Small molecules in leaves of Oldenlandia diffusa

Oldenlandia diffusa is a medicinal herb of the coffee family (Rubiaceae). Plants grown in a nursery were sampled at flowering. Leaves were separated from the other organs, with each sample pooled from six plants. Freeze-dried, methanol-extracted material was profiled by targeted LC-MS/MS in positive-ion mode.

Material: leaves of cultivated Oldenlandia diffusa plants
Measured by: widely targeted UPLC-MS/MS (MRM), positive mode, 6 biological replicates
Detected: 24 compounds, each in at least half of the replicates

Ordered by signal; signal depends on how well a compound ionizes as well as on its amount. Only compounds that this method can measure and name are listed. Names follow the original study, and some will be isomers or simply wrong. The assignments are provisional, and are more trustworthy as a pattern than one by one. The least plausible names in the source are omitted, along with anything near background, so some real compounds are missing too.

1. 1-Hydroxy-2-methylanthraquinone (tentative)
2. Luteolin 7-glucoside (tentative)
3. Betaine
4. Neochlorogenic acid
5. Scopoletin (tentative)
6. Pipecolic acid
7. Geniposide
8. Nicotianamine
9. Choline
10. Benzoic acid
11. Spermine
12. Cycloartenol
13. Apigenin 7-glucoside (tentative)
14. Dehydroscandoside
15. 6-Methoxygeniposidic acid
16. Putrescine
17. 4-Hydroxycinnamic acid
18. Asperuloside
19. N-Acetylputrescine
20. Methylasperuloside
21. Caffeylscandoside
22. Agmatine
23. Tyramine
24. Catechin

A methylated hydroxyanthraquinone ranks first, followed by the flavone glycoside luteolin 7-glucoside, betaine and the caffeoylquinic acid neochlorogenic acid. The iridoid glycoside geniposide is also prominent.